Positive-mode metabolite profile of blood plasma from Rongchang boars with low sperm motility

Plasma was taken from adult Rongchang boars, a Chinese native pig breed, grouped as having low sperm motility and kept on a corn and soybean meal diet. Small molecules were extracted with cold methanol and analysed by untargeted liquid chromatography–mass spectrometry in positive ion mode, which suits amino acids, amines, carnitines and choline-containing lipids.

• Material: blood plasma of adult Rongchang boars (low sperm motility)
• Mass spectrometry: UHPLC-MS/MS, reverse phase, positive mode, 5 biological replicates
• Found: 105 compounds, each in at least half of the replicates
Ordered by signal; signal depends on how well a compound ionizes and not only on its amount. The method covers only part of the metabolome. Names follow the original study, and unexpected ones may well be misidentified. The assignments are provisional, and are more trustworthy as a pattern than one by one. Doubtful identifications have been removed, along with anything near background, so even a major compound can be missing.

• LPC 16:0
• LPC 18:2
• Phenylalanine
• Creatine
• Betaine
• Hypoxanthine
• Valine
• Tyrosine
• 5-Aminopentanoic acid
• Creatinine
• Arginine
• Carnitine
• Pyroglutamic acid
• Methionine
• Nicotinamide
• LPC 20:2
• Glutamine
• LPC 20:4
• Glutamic acid
• Lysine
• LPC 20:3
• Guanine
• LPC O-16:0
• Phenylacetylglycine
• LPC 17:0
• CAR 2:0
• 1-Methylhistidine
• Citrulline
• Sphingosine
• Indolelactic acid
• Nicotinic acid
• Pro-Hyp
• Hydroxyproline
• Uracil
• LPC 20:1
• LPC 15:0
• N-Acetylornithine
• LPC O-18:1
• N1-Methyl-4-pyridone-3-carboxamide
• Threonine
• PC 15:0_16:0
• LPC 18:3
• Taurine
• 7-Methylxanthine
• Urocanic acid
• LPC O-18:0
• Xanthine
• Cystine
• CAR 4:0
• LPC 17:1
• 5-Hydroxyindoleacetic acid
• Adenine
• CAR 16:0
• Homoarginine
• Methylimidazoleacetic acid
• Serotonin
• LPC 22:4
• CAR 18:2
• PC 18:1_18:1
• gamma-Glu-Tyr
• Cer 18:1;O2/16:0
• Hippuric acid
• PC O-34:1
• N-Acetylglucosamine
• Retinol
• 4-Pyridoxic acid
• MG 16:0
• Pyridoxal
• Sphinganine
• Cortisol
• N6-Acetyllysine
• Asp-Phe
• Asparagine
• CAR 16:1
• N-Acetylphenylalanine
• Leu-Pro
• 1-Methyladenosine
• Methionine sulfoxide
• N-Acetylarginine
• Cer 18:0;O2/16:0
• Androstenedione
• Linoleoyl ethanolamide
• Nicotinuric acid
• N-Acetylglutamic acid
• Imidazolelactic acid
• Ala-Ala
• N-Lactoyl-phenylalanine
• Ala-Lys
• CAR 10:0
• Asp-Glu
• CAR 6:0
• Lithocholic acid
• LPE 22:6
• gamma-Glu-Leu
• PC 16:0_16:0
• Gly-Pro
• Serine
• Homocitrulline
• Gly-Phe
• CAR 3:0
• Ala-Ile
• 4-Guanidinobutanoic acid
• N-Acetylputrescine
• N-Acetylhistidine
• Ala-Pro

Lysophosphatidylcholines with 16:0 and 18:2 chains top the list together with phenylalanine, creatine and betaine, a pattern typical of positive-mode plasma extracts. A series of acylcarnitines, from acetylcarnitine (CAR 2:0) to long-chain species, is detected, as are creatinine and hypoxanthine.